Title: Mouse C2C12 myotubes treated with 20 µM resveratrol for 4 hours compared with untreated cells: negative-mode metabolites

C2C12 mouse myoblasts were differentiated into myotubes in low-serum medium and then exposed to the plant polyphenol resveratrol for four hours before their metabolites were extracted. Resveratrol is conjugated by cellular enzymes that attach sulfate or glucuronic acid to its hydroxyl groups, which helps its excretion. The comparison asks what the cells take up and make from the compound, and how their own metabolism responds.

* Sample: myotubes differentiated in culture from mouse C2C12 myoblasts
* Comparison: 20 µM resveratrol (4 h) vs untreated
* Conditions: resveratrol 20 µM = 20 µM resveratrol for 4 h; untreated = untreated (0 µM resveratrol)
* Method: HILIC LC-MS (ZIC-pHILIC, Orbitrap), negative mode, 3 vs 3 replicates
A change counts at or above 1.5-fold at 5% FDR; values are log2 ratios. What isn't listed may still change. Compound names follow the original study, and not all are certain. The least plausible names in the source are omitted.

Of 73 compounds compared, 3 were higher and 2 lower in “resveratrol 20 µM” than in “untreated”.

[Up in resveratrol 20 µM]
compound,log2_ratio
Resveratrol,+5.2

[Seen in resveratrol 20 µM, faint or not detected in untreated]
compound,replicates_detected
Resveratrol 3-O-glucuronide,3/3
cis-Resveratrol 3-O-glucuronide,3/3

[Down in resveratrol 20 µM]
compound,log2_ratio
IMP,-1.3
Diphosphoglyceric acid,-0.6

Resveratrol itself rises strongly in treated cells. Both the trans and cis forms of resveratrol 3-O-glucuronide were detected only in treated myotubes, so even muscle cells conjugate some of the compound. Among the cells' own metabolites, IMP and diphosphoglyceric acid (bisphosphoglycerate) fall.